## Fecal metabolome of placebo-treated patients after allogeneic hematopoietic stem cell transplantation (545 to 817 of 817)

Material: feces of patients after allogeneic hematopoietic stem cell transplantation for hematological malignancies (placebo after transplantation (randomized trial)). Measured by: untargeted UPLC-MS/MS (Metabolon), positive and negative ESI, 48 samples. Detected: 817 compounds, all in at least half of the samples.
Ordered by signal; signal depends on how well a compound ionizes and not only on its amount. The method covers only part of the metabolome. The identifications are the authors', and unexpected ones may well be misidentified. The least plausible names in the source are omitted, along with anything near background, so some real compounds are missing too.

Rank	Name	Seen in
545	N-Acetyltryptophan	48/48
546	m-Tyramine	28/48
547	1-Methylguanosine	42/48
548	N-Propionylalanine	40/48
549	N-Acetyl-2-aminoadipic acid	37/48
550	Cer 40:2;O2 (tentative)	33/48
551	LPG 16:0 (tentative)	47/48
552	Dihydroorotic acid	46/48
553	SM 18:1;O2/24:1 or SM 18:2;O2/24:0 (tentative)	33/48
554	Gentisic acid	42/48
555	O-Acetylhomoserine	43/48
556	Carboxymethylarginine	32/48
557	Allantoin	39/48
558	Hypaphorine	26/48
559	Ergosterol	37/48
560	N6-Acetyllysine	48/48
561	Phe-Gly	42/48
562	Homocysteine	37/48
563	Sedoheptulose	32/48
564	3-Methylcrotonylglycine	38/48
565	alpha-CEHC sulfate	39/48
566	N2-Acetyl-N6-methyllysine	33/48
567	CAR 6:0;DC	34/48
568	FA 16:3	45/48
569	N-Acetyl-beta-alanine	45/48
570	Azelaic acid	48/48
571	Methionine sulfone	42/48
572	3beta-Hydroxy-5-cholestenoic acid	43/48
573	CAR 18:1;OH	37/48
574	SM 18:1;O2/22:0 (tentative)	32/48
575	PC 14:0_16:0	29/48
576	Quinolinic acid	45/48
577	CAR 3:0;DC	44/48
578	Pregnenetriol sulfate (tentative)	45/48
579	SM 33:1;O2 (tentative)	40/48
580	Ursolic acid	31/48
581	1-Methyluric acid	38/48
582	Erythritol	39/48
583	gamma-Glu-Gln	41/48
584	Argininosuccinic acid	37/48
585	Tiglylcarnitine	27/48
586	4-Hydroxybenzaldehyde	34/48
587	PC 18:0_18:1	35/48
588	DG 18:1_18:2	25/48
589	Salicylic acid	48/48
590	3-Hydroxyoleic acid (tentative)	31/48
591	Isobutyrylglycine	48/48
592	Phe-Ala	43/48
593	delta-Tocopherol	38/48
594	LPC P-16:0 (tentative)	35/48
595	N-Acetyltyrosine	44/48
596	LPE P-16:0 (tentative)	34/48
597	5alpha-Pregnane-3beta,20alpha-diol disulfate	46/48
598	Homoarginine	31/48
599	Pregnenolone sulfate	45/48
600	3-Hydroxyisobutyric acid	35/48
601	CAR 4:0;DC	40/48
602	7-Ketocholesterol	43/48
603	3-Hydroxysuberic acid	44/48
604	Glycodeoxycholic acid 3-sulfate	31/48
605	Pimelic acid	44/48
606	N-Acetyl-3-methylhistidine (tentative)	26/48
607	6-Hydroxynicotinic acid	40/48
608	gamma-Glu-Ser	39/48
609	Androstenediol monosulfate	44/48
610	N-Formylphenylalanine	48/48
611	SM 36:0;O2 (tentative)	40/48
612	LPE 18:0	36/48
613	Indole-3-acetic acid	45/48
614	3-Hydroxystearic acid	31/48
615	Cys-Gly	28/48
616	gamma-Glu-Glu	44/48
617	Ile-Gly	47/48
618	Val-Gln	37/48
619	Anthranilic acid	43/48
620	gamma-Glu-Thr	37/48
621	Protoporphyrin IX	34/48
622	Pimeloylcarnitine or 3-Methyladipoylcarnitine	32/48
623	Deoxycholic acid glucuronide	28/48
624	4-Hydroxyglutamic acid	37/48
625	FAHFA 16:0/18:0;O	29/48
626	5'-Methylthioadenosine	29/48
627	Isovalerylglycine	48/48
628	N-Palmitoyltaurine	33/48
629	N-Acetyl-beta-glucosaminylamine	36/48
630	Tartaric acid	40/48
631	Glutamyl-meso-diaminopimelic acid	27/48
632	5alpha-Androstane-3beta,17beta-diol disulfate	46/48
633	DGDG 16:0_18:2 (tentative)	35/48
634	5-Methyluridine	41/48
635	LPA 16:0	46/48
636	1,3,7-Trimethyluric acid	43/48
637	PC 16:0_18:0	24/48
638	Glycerol 3-phosphate	48/48
639	Glycolithocholic acid	32/48
640	Tartronic acid	42/48
641	Leu-Gln (tentative)	32/48
642	N-Butyrylisoleucine	37/48
643	CAR 18:1;DC (tentative)	30/48
644	5alpha-Pregnane-3beta,20beta-diol monosulfate	42/48
645	SM 18:1;O2/24:0	26/48
646	FA 14:2 (tentative)	38/48
647	Butyrylglycine	33/48
648	7-Methylxanthine	36/48
649	Fucitol	46/48
650	Dihydroferulic acid	35/48
651	Ferulic acid 4-sulfate	25/48
652	Hydrocinnamic acid	26/48
653	Serotonin	34/48
654	Methylurea	44/48
655	Mannonic acid (tentative)	40/48
656	Piperine	25/48
657	4-Hydroxycinnamic acid	43/48
658	MGMG 16:0 (tentative)	38/48
659	Succinoyltaurine	37/48
660	SM 18:0;O2/22:0 (tentative)	29/48
661	Cysteic acid	46/48
662	N-Carbamoylglutamic acid	43/48
663	Dihydrocaffeic acid sulfate	27/48
664	MG 16:1 (tentative)	30/48
665	N-Oleoyl taurine	33/48
666	1-Methylhistamine	24/48
667	5alpha-Androstane-3alpha,17beta-diol monosulfate	41/48
668	1-Carboxyethylleucine	40/48
669	Anandamide	38/48
670	N-Carbamoylalanine	36/48
671	Phenylpyruvic acid	44/48
672	Ribitol	41/48
673	Val-Gly	47/48
674	1-Carboxyethylphenylalanine	39/48
675	Tauromuricholic acid	31/48
676	Hesperetin	32/48
677	Saccharopine	35/48
678	Chiro-inositol	30/48
679	PC 16:0_16:1 (tentative)	25/48
680	gamma-Glu-Phe	46/48
681	3-Hydroxydodecanoic acid	45/48
682	Dimethylmalonic acid	41/48
683	CAR 24:0 (tentative)	45/48
684	LPS 16:0 (tentative)	38/48
685	Butyrylglutamine or Isobutyrylglutamine	44/48
686	CAR 22:0 (tentative)	40/48
687	Trp-Gly	34/48
688	Phenylacetylglutamic acid	39/48
689	N6-(1-Carboxyethyl)lysine	42/48
690	LPG 18:0	47/48
691	Oxindole-3-acetic acid	39/48
692	Pristanic acid	39/48
693	1-Ribosylimidazoleacetic acid (tentative)	26/48
694	N-Acetylcitrulline	46/48
695	1-Carboxyethylvaline	44/48
696	Octadecenedioic acid	41/48
697	N-Oleoylglycine	26/48
698	Sucrose	29/48
699	LPC 16:0 (tentative)	32/48
700	Linoleoylglycine	36/48
701	21-Hydroxypregnenolone disulfate	33/48
702	Naringenin	29/48
703	1-Methylinosine	31/48
704	Stearidonic acid	30/48
705	Sebacic acid	47/48
706	LPA 18:0	40/48
707	2-Hydroxyphenylacetic acid	28/48
708	2-Hydroxyheptanoic acid (tentative)	43/48
709	2'-O-Methylcytidine	31/48
710	Maltitol or Lactitol or Cellobiitol or Palatinitol	31/48
711	Epiandrosterone sulfate	38/48
712	1,5-Anhydroglucitol	31/48
713	3-Methylxanthine	31/48
714	5-Hydroxyindoleacetic acid	34/48
715	DGMG 16:0 (tentative)	33/48
716	Leu-Gly	48/48
717	Indole-3-propionic acid	24/48
718	Digalacturonic acid	36/48
719	Undecanedioic acid	48/48
720	Cholic acid glucuronide	25/48
721	Thr-Phe	36/48
722	Indole	27/48
723	SM 38:1;O2 (tentative)	26/48
724	Vanilloylglycine	32/48
725	DG 18:2_20:4 (tentative)	25/48
726	4-Hydroxyphenylpyruvic acid	35/48
727	3-Hydroxysebacic acid	46/48
728	Cystathionine	24/48
729	Cysteinesulfinic acid	46/48
730	2-Hydroxylauric acid	47/48
731	N-Carbamoylsarcosine	32/48
732	3-(N-Acetylcystein-S-yl)acetaminophen	24/48
733	Guanidinosuccinic acid	25/48
734	Heptanoic acid	32/48
735	3-Indoleglyoxylic acid	39/48
736	2-Hydroxydecanoic acid	43/48
737	Glycerophosphoserine (tentative)	38/48
738	Phenol sulfate	31/48
739	p-Cresol	31/48
740	N1-Acetylspermine	27/48
741	LPE P-18:1 (tentative)	31/48
742	3,4-Dihydroxyphenylacetic acid	33/48
743	Vanillic acid	43/48
744	MG 17:0	30/48
745	Isohyodeoxycholic acid	35/48
746	MG 18:3	32/48
747	N-Acetylaspartylglutamic acid	31/48
748	Hexadecanedioic acid	46/48
749	CAR 24:1 (tentative)	35/48
750	2,4,6-Trihydroxybenzoic acid	41/48
751	Deoxyadenosine	26/48
752	Retinol	34/48
753	Vanillylmandelic acid	39/48
754	CAR 20:3 (tentative)	31/48
755	FA 10:1 (tentative)	24/48
756	N-Linoleoyltaurine (tentative)	31/48
757	LPC 18:2	24/48
758	3-Carboxyadipic acid	39/48
759	N-Formylanthranilic acid	38/48
760	Hypotaurine	29/48
761	Nervonic acid (tentative)	27/48
762	DGDG 18:2_18:2 (tentative)	24/48
763	Biopterin	36/48
764	3-Hydroxydecanoic acid	48/48
765	Dodecanedioic acid	47/48
766	2'-O-Methyluridine	42/48
767	Lactose	25/48
768	Adenylyladenosine (tentative)	25/48
769	Apigenin	28/48
770	N-Stearoyltaurine	28/48
771	7,12-Diketolithocholic acid	24/48
772	Glycerophosphoinositol (tentative)	36/48
773	Tetrahydrocortisone	29/48
774	Feruloylquinic acid	25/48
775	Oleanolic acid	25/48
776	1,3-Propanediol	35/48
777	FA 11:1	34/48
778	Vanillactic acid	37/48
779	3-Hydroxyoctanoic acid	43/48
780	N6-Carbamoylthreonyladenosine	26/48
781	3-Hydroxyphenylacetic acid	26/48
782	Nonenedioic acid (tentative)	26/48
783	1-Carboxyethylisoleucine	34/48
784	Tetradecanedioic acid	41/48
785	3-Hydroxyisonicotinic acid	24/48
786	5alpha-Androstan-3alpha,17alpha-diol monosulfate	34/48
787	4-Hydroxyhippuric acid	29/48
788	4-Hydroxyphenylacetic acid sulfate	24/48
789	Dopamine 3-O-sulfate	28/48
790	16alpha-Hydroxy-DHEA 3-sulfate	30/48
791	6-Oxolithocholic acid	24/48
792	1-Carboxyethyltyrosine	28/48
793	Xanthosine	30/48
794	Enterolactone	24/48
795	Indole-3-acetamide	24/48
796	Ferulylglycine	27/48
797	CMP	25/48
798	8-Hydroxyguanine	26/48
799	1,3-Dimethyluric acid	26/48
800	Adenylylguanosine (tentative)	24/48
801	2-Hydroxyoctanoic acid	38/48
802	Adenylyl-(3'-5')-uridine	24/48
803	Sinapic acid	32/48
804	3-Hydroxyhexanoic acid	30/48
805	N-Oleoyl serine	33/48
806	Phenylacetyltaurine	24/48
807	3-Hydroxydodecanedioic acid (tentative)	33/48
808	Pterin	36/48
809	Tyr-Gly	32/48
810	N2,N6-Diacetyllysine	41/48
811	CMPF	25/48
812	Octadecadienedioic acid (tentative)	28/48
813	Indole-3-carboxylic acid	30/48
814	gamma-CEHC	25/48
815	Phenylacetylaspartic acid	29/48
816	2-Oxo-4-methylthiobutanoic acid	26/48
817	2-Methylbutyrylglycine	25/48